Title: DG 40:4

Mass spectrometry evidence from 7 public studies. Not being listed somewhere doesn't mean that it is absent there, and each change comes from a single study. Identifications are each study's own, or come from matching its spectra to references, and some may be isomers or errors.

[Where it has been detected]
• heart left ventricle (Homo sapiens)	1 study
• neuroblastoma PDX-derived organoid cells (Homo sapiens)	1 study
• breast milk (Homo sapiens)	1 study
• blood plasma (Homo sapiens)	1 study
• gastrocnemius muscle (Mus musculus)	1 study

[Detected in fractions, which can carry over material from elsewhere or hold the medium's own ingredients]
• brain, synaptic junctions (Mus musculus)	1 study
• hepatocytes, lipid droplets (Mus musculus)	1 study